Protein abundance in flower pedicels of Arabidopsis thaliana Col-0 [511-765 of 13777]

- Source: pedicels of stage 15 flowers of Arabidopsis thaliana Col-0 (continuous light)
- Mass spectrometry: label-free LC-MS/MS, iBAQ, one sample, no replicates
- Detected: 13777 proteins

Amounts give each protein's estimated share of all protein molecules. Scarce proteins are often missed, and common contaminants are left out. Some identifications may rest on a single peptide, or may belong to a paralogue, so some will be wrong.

rank	symbol	protein	amount (%)
511	ACCT2	Acetyl-CoA acetyltransferase 2	0.039
512	GSTF8	Glutathione S-transferase F8, chloroplastic	0.038
513	RPL27	Large ribosomal subunit protein bL27c	0.038
514	GLO2	Glycolate oxidase 2	0.038
515	FOLD2	Bifunctional protein FolD 2	0.038
516	RPS27D	Small ribosomal subunit protein eS27w	0.038
517	FLA1	Fasciclin-like arabinogalactan protein 1	0.038
518	At1g04170	protein-synthesizing GTPase	0.038
519	PGD2	6-phosphogluconate dehydrogenase, decarboxylating 2	0.038
520	TIF3I1	Eukaryotic translation initiation factor 3 subunit I	0.038
521	At1g71500	Uncharacterized protein At1g71500	0.038
522	FBA3	Fructose-bisphosphate aldolase 3, chloroplastic	0.038
523	FER3	Ferritin-3, chloroplastic	0.038
524	SBT1.4	Subtilisin-like protease SBT1.4	0.037
525	PNSL5	Photosynthetic NDH subunit of lumenal location 5, chloroplastic	0.037
526	RPL37C	Large ribosomal subunit protein eL37x	0.037
527	CCOAOMT1	Caffeoyl-CoA O-methyltransferase 1	0.037
528	At2g20420	Succinate--CoA ligase [ADP-forming] subunit beta, mitochondrial	0.037
529	At5g02240	Uncharacterized protein At5g02240	0.037
530	DXR	1-deoxy-D-xylulose 5-phosphate reductoisomerase, chloroplastic	0.037
531	AXS2	UDP-D-apiose/UDP-D-xylose synthase 2	0.037
532	FTRC	Ferredoxin-thioredoxin reductase catalytic chain, chloroplastic	0.037
533	PATL1	Patellin-1	0.037
534	DIM	Delta(24)-sterol reductase	0.037
535	CRT1	Calreticulin-1	0.037
536	NTF2B	Nuclear transport factor 2B	0.037
537	At5g47890	NADH dehydrogenase [ubiquinone] 1 alpha subcomplex subunit 2	0.036
538	PDH2	Pyruvate dehydrogenase E1 component subunit beta-1, mitochondrial	0.036
539	At4g31340	Uncharacterized protein At4g31340	0.036
540	HINT1	Adenylylsulfatase HINT1	0.036
541	BTR1	Protein BTR1	0.036
542	GAPA2	Glyceraldehyde-3-phosphate dehydrogenase GAPA2, chloroplastic	0.036
543	CYTB5-E	Cytochrome b5 isoform E	0.036
544	EBP1	ERBB-3 BINDING PROTEIN 1	0.036
545	TL29	Thylakoid lumenal 29 kDa protein, chloroplastic	0.036
546	PRXIIF	Peroxiredoxin-2F, mitochondrial	0.036
547	PPA2	Soluble inorganic pyrophosphatase 2	0.036
548	At1g72230	(thale cress) hypothetical protein	0.035
549	RPL17	Large ribosomal subunit protein bL17c	0.035
550	OSCA3.1	Hyperosmolality-gated Ca2+ permeable channel 3.1	0.035
551	At5g33370	GDSL esterase/lipase At5g33370	0.035
552	At3g26450	Major latex protein, putative	0.035
553	rpl20	Large ribosomal subunit protein bL20c	0.035
554	At5g28840	GDP-mannose 3,5-epimerase	0.035
555	PSAT1	Phosphoserine aminotransferase 1, chloroplastic	0.035
556	TS1	Threonine synthase 1, chloroplastic	0.035
557	PCAP1	Plasma membrane-associated cation-binding protein 1	0.035
558	GDI2	Guanosine nucleotide diphosphate dissociation inhibitor 2	0.035
559	At1g66430	Probable fructokinase-6, chloroplastic	0.035
560	PGIP2	Polygalacturonase inhibitor 2	0.035
561	GLYR1	Glyoxylate/succinic semialdehyde reductase 1	0.035
562	CHLM	Magnesium protoporphyrin IX methyltransferase, chloroplastic	0.035
563	At1g01170	(thale cress) hypothetical protein	0.035
564	At2g21160	Translocon-associated protein subunit alpha	0.035
565	E1 ALPHA	Pyruvate dehydrogenase E1 component subunit alpha-1, mitochondrial	0.035
566	HP30-2	Chloroplastic import inner membrane translocase subunit HP30-2	0.035
567	At4g02290	Endoglucanase 17	0.034
568	RPT6A	26S proteasome regulatory subunit 8 homolog A	0.034
569	TIG	Trigger factor-like protein TIG, Chloroplastic	0.034
570	BDX	Protein BIIDXI	0.034
571	PSBO2	Oxygen-evolving enhancer protein 1-2, chloroplastic	0.034
572	At1g09640	Probable elongation factor 1-gamma 1	0.034
573	LHCB4.3	Chlorophyll a-b binding protein CP29.3, chloroplastic	0.034
574	KAT5	3-ketoacyl-CoA thiolase 5, peroxisomal	0.034
575	PBA1	Proteasome subunit beta type-6	0.034
576	At1g29470	Probable methyltransferase PMT24	0.034
577	LPD2	Dihydrolipoyl dehydrogenase 2, chloroplastic	0.034
578	PSRP5	Large ribosomal subunit protein cL37	0.034
579	NAP1;2	Nucleosome assembly protein 1;2	0.034
580	AT4G16450		0.033
581	HCF136	Photosystem II stability/assembly factor HCF136, chloroplastic	0.033
582	ARPN	Basic blue protein	0.033
583	CBBY	CBBY-like protein	0.033
584	APA1	Aspartic proteinase A1	0.033
585	DJ1A	Protein DJ-1 homolog A	0.033
586	PGM2	Probable 2,3-bisphosphoglycerate-independent phosphoglycerate mutase 2	0.033
587	CCaP1	Cytosolic calcium-binding protein 1	0.033
588	IDH1	Isocitrate dehydrogenase [NAD] regulatory subunit 1, mitochondrial	0.033
589	PER34	Peroxidase 34	0.033
590	PER64	Peroxidase 64	0.033
591	GDI1	Guanosine nucleotide diphosphate dissociation inhibitor 1	0.033
592	SAHH2	Adenosylhomocysteinase 2	0.033
593	LYSA2	Diaminopimelate decarboxylase 2, chloroplastic	0.033
594	At2g47710	Adenine nucleotide alpha hydrolases-like superfamily protein	0.033
595	CRD1	Magnesium-protoporphyrin IX monomethyl ester [oxidative] cyclase, chloroplastic	0.033
596	AKR2A	Ankyrin repeat domain-containing protein 2A	0.033
597	CLPP5	ATP-dependent Clp protease proteolytic subunit 5, chloroplastic	0.033
598	RPS31	Small ribosomal subunit protein bTHXc	0.033
599	MOD1	Enoyl-[acyl-carrier-protein] reductase [NADH], chloroplastic	0.033
600	PAG1	Proteasome subunit alpha type-3	0.032
601	RPT1A	26S proteasome regulatory subunit 7 homolog A	0.032
602	ATJ3	Chaperone protein dnaJ 3	0.032
603	TMN9	Transmembrane 9 superfamily member 9	0.032
604	ALDH10A8	Aminoaldehyde dehydrogenase ALDH10A8, chloroplastic	0.032
605	At1g60710	Probable aldo-keto reductase 4	0.032
606	LIR1	Light-regulated protein 1, chloroplastic	0.032
607	LHCA2	Photosystem I chlorophyll a/b-binding protein 2, chloroplastic	0.032
608	CURT1A	Protein CURVATURE THYLAKOID 1A, chloroplastic	0.032
609	PHS2	Alpha-glucan phosphorylase 2, cytosolic	0.032
610	ENH1		0.032
611	rps15	Small ribosomal subunit protein uS15c	0.032
612	RTNLB2	Reticulon-like protein B2	0.032
613	At4g30010	AT4g30010/F6G3_40	0.032
614	RPS2B	Small ribosomal subunit protein uS5y/uS5u/uS5v	0.032
615	At1g56190	Phosphoglycerate kinase 2, chloroplastic	0.032
616	PAC1	Proteasome subunit alpha type-4-A	0.032
617	At5g16450	Putative 4-hydroxy-4-methyl-2-oxoglutarate aldolase 2	0.031
618	LYM1	LysM domain-containing GPI-anchored protein 1	0.031
619	PAB2	Polyadenylate-binding protein 2	0.031
620	FKBP15-1	Peptidyl-prolyl cis-trans isomerase FKBP15-1	0.031
621	GRF7	14-3-3-like protein GF14 nu	0.031
622	At2g14880	DM2 domain-containing protein	0.031
623	LACS4	Long chain acyl-CoA synthetase 4	0.031
624	At1g15320	Seed dormancy control protein	0.031
625	RPN11	26S proteasome non-ATPase regulatory subunit 14 homolog	0.031
626	rps8	Small ribosomal subunit protein uS8c	0.031
627	NRS/ER	Bifunctional dTDP-4-dehydrorhamnose 3,5-epimerase/dTDP-4-dehydrorhamnose reductase	0.031
628	MPA1	Puromycin-sensitive aminopeptidase	0.031
629	CCH	Copper transport protein CCH	0.031
630	RANBP1A	Ran-binding protein 1 homolog a	0.031
631	BGLU44	Beta-glucosidase 44	0.031
632	RBP45B	Polyadenylate-binding protein RBP45B	0.031
633	PDH-E1 ALPHA	Pyruvate dehydrogenase E1 component subunit alpha-3, chloroplastic	0.031
634	RPL32B	Large ribosomal subunit protein eL32y	0.031
635	ENODL2	Early nodulin-like protein 2	0.031
636	PAP26	Bifunctional purple acid phosphatase 26	0.031
637	EXPA1	Expansin-A1	0.031
638	LRX5	Leucine-rich repeat extensin-like protein 5	0.031
639	GAMMACAL1	Gamma carbonic anhydrase-like 1, mitochondrial	0.031
640	PAF1	Proteasome subunit alpha type-1-A	0.031
641	ADF2	Actin-depolymerizing factor 2	0.031
642	CBR2	NADH-cytochrome b5 reductase-like protein	0.03
643	FKBP16-3	Peptidyl-prolyl cis-trans isomerase FKBP16-3, chloroplastic	0.03
644	SBT1.8	Subtilisin-like protease SBT1.8	0.03
645	HEMB1	Delta-aminolevulinic acid dehydratase 1, chloroplastic	0.03
646	APG	GDSL esterase/lipase APG	0.03
647	At5g48900	Probable pectate lyase 20	0.03
648	LTA2	Dihydrolipoyllysine-residue acetyltransferase component 4 of pyruvate dehydrogenase complex, chloroplastic	0.03
649	ENODL14	Early nodulin-like protein 14	0.03
650	PGDH1	D-3-phosphoglycerate dehydrogenase 1, chloroplastic	0.03
651	LRX4	Leucine-rich repeat extensin-like protein 4	0.03
652	ENODL15	Early nodulin-like protein 15	0.03
653	At4g34450	Coatomer subunit gamma	0.03
654	PBG1	Proteasome subunit beta type-4	0.03
655	AKR2B	Ankyrin repeat domain-containing protein 2B	0.03
656	FIB1	rRNA 2'-O-methyltransferase fibrillarin 1	0.03
657	PGDH2	D-3-phosphoglycerate dehydrogenase 2, chloroplastic	0.03
658	ADG2	Glucose-1-phosphate adenylyltransferase large subunit 1, chloroplastic	0.03
659	At3g63540	Thylakoid lumenal 19 kDa protein, chloroplastic	0.03
660	At4g02580	NADH dehydrogenase [ubiquinone] flavoprotein 2, mitochondrial	0.03
661	PBD2	Proteasome subunit beta type-2-B	0.029
662	MTHFR2	Methylenetetrahydrofolate reductase (NADH) 2	0.029
663	GRXC4	Glutaredoxin-C4	0.029
664	TUBB5	Tubulin beta-5 chain	0.029
665	FLA2	Fasciclin-like arabinogalactan protein 2	0.029
666	APXT	L-ascorbate peroxidase T, chloroplastic	0.029
667	UGE1	Bifunctional UDP-glucose 4-epimerase and UDP-xylose 4-epimerase 1	0.029
668	PAD1	Proteasome subunit alpha type-7-A	0.029
669	SPDSYN1	Spermidine synthase 1	0.029
670	At3g24170	Glutathione reductase, cytosolic	0.029
671	AT3G52500		0.029
672	AOC4	Allene oxide cyclase 4, chloroplastic	0.029
673	At5g10160	3-hydroxyacyl-[acyl-carrier-protein] dehydratase	0.029
674	AT2G30200		0.029
675	At4g24780	Probable pectate lyase 18	0.029
676	At2g21620	(thale cress) hypothetical protein	0.029
677	PXG3	Probable peroxygenase 3	0.029
678	CAP1	Cyclase-associated protein 1	0.029
679	PAE1	Proteasome subunit alpha type-5-A	0.029
680	PMM	Phosphomannomutase	0.029
681	At2g30620	Histone H1.2	0.029
682	RPS7B	Small ribosomal subunit protein eS7y	0.029
683	BSD2	Protein BUNDLE SHEATH DEFECTIVE 2, chloroplastic	0.029
684	ACP4	Acyl carrier protein 4, chloroplastic	0.029
685	At5g47190	Large ribosomal subunit protein bL19cy	0.028
686	RABH1B	Ras-related protein RABH1b	0.028
687	OST48	Dolichyl-diphosphooligosaccharide--protein glycosyltransferase 48 kDa subunit	0.028
688	At2g21530	At2g21530	0.028
689	AT3G61820		0.028
690	PPC2	Phosphoenolpyruvate carboxylase 2	0.028
691	VHA-C	V-type proton ATPase subunit C	0.028
692	SFGH	S-formylglutathione hydrolase	0.028
693	RHM1	Trifunctional UDP-glucose 4,6-dehydratase/UDP-4-keto-6-deoxy-D-glucose 3,5-epimerase/UDP-4-keto-L-rhamnose-reductase RHM1	0.028
694	At2g20360	NADH dehydrogenase [ubiquinone] 1 alpha subcomplex subunit 9, mitochondrial	0.028
695	ERD10	Dehydrin ERD10	0.028
696	At1g76160	Pectinesterase, putative	0.028
697	At5g05010	Coatomer subunit delta	0.028
698	At5g01750	Protein LURP-one-related 15	0.028
699	At3g62120	Proline--tRNA ligase, cytoplasmic	0.028
700	PKP2	Plastidial pyruvate kinase 2	0.028
701	CCT8	T-complex protein 1 subunit theta	0.028
702	At1g56580	(thale cress) hypothetical protein	0.028
703	At2g31390	Probable fructokinase-1	0.028
704	UPP	Uracil phosphoribosyltransferase, chloroplastic	0.028
705	RHM2	Trifunctional UDP-glucose 4,6-dehydratase/UDP-4-keto-6-deoxy-D-glucose 3,5-epimerase/UDP-4-keto-L-rhamnose-reductase RHM2	0.028
706	MET1	Protein MET1, chloroplastic	0.028
707	At4g30220	Probable small nuclear ribonucleoprotein F	0.027
708	At4g24830	Argininosuccinate synthase, chloroplastic	0.027
709	TIC110	Protein TIC110, chloroplastic	0.027
710	At1g49750	At1g49750	0.027
711	RPL13D	Large ribosomal subunit protein eL13x	0.027
712	GRF1	14-3-3-like protein GF14 chi	0.027
713	AT1G17100		0.027
714	CYTB5-B	Cytochrome b5 isoform B	0.027
715	AMC4	Metacaspase-4	0.027
716	At1g14810	Semialdehyde dehydrogenase family protein	0.027
717	At5g19440	NAD-dependent epimerase/dehydratase domain-containing protein	0.027
718	RPS3AA	Small ribosomal subunit protein eS1z	0.027
719	At1g08110	Lactoylglutathione lyase	0.027
720	SBT1.7	Subtilisin-like protease SBT1.7	0.027
721	EMB1467	NADH dehydrogenase [ubiquinone] iron-sulfur protein 1, mitochondrial	0.027
722	RPL34A	Large ribosomal subunit protein eL34z	0.027
723	CYC1-1	Cytochrome c1 1, heme protein, mitochondrial	0.027
724	At3g07010	Probable pectate lyase 8	0.027
725	At3g08740	Elongation factor P (EF-P) family protein	0.027
726	At4g31480	Coatomer subunit beta-1	0.027
727	JAL22	Jacalin-related lectin 22	0.027
728	HSBP	Heat shock factor-binding protein	0.027
729	ALAAT1	Alanine aminotransferase 1, mitochondrial	0.027
730	CAC2	Biotin carboxylase, chloroplastic	0.026
731	ASPG1	Protein ASPARTIC PROTEASE IN GUARD CELL 1	0.026
732	PP2A4	Serine/threonine-protein phosphatase PP2A-4 catalytic subunit	0.026
733	FSD1	Superoxide dismutase [Fe] 1, chloroplastic	0.026
734	At2g20760	Clathrin light chain 1	0.026
735	SDH	Sorbitol dehydrogenase	0.026
736	RABB1C	Ras-related protein RABB1c	0.026
737	GLYK	D-glycerate 3-kinase, chloroplastic	0.026
738	At1g24360	3-oxoacyl-[acyl-carrier-protein] reductase, chloroplastic	0.026
739	DAPF	Diaminopimelate epimerase, chloroplastic	0.026
740	CP33	RNA-binding protein CP33, chloroplastic	0.026
741	At3g03100	Probable NADH dehydrogenase [ubiquinone] 1 alpha subcomplex subunit 12	0.026
742	CGR2	Probable pectin methylesterase CGR2	0.026
743	PKP1	Plastidial pyruvate kinase 1, chloroplastic	0.026
744	SAR1A	Small COPII coat GTPase SAR1A	0.026
745	GSTU17	Glutathione S-transferase U17	0.026
746	CYTB5-D	Cytochrome B5 isoform D	0.026
747	CPN10-2	10 kDa chaperonin 2, chloroplastic	0.026
748	COX2	Cytochrome c oxidase subunit 2	0.026
749	UEV1C	Ubiquitin-conjugating enzyme E2 variant 1C	0.026
750	CURT1B	Protein CURVATURE THYLAKOID 1B, chloroplastic	0.026
751	ACT1		0.026
752	PBF1	Proteasome subunit beta type-1	0.026
753	GPX2	Probable glutathione peroxidase 2	0.026
754	SIR	Assimilatory sulfite reductase (ferredoxin), chloroplastic	0.026
755	XYLA	Xylose isomerase	0.026
756	IMPA1	Importin subunit alpha-1	0.026
757	DIR6	Dirigent protein 6	0.025
758	CAC3	Acetyl-coenzyme A carboxylase carboxyl transferase subunit alpha, chloroplastic	0.025
759	NTR2	Thioredoxin reductase 2	0.025
760	At3g02730	Thioredoxin F1, chloroplastic	0.025
761	sks4		0.025
762	KAB1	Probable voltage-gated potassium channel subunit beta	0.025
763	RGP4	Probable UDP-arabinopyranose mutase 4	0.025
764	GSTL3	Glutathione S-transferase L3	0.025
765	RPS16C	Small ribosomal subunit protein uS9x	0.025